**PE O-20:1_22:6**

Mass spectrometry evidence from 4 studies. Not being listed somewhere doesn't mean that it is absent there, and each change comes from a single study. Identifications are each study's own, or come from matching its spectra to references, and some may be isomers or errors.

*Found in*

- skin wound (Mus musculus): 1 study
- heart (Mus musculus): 1 study
- kidney (Mus musculus): 1 study

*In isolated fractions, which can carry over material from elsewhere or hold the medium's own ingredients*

- brain, synaptic junctions (Mus musculus): 1 study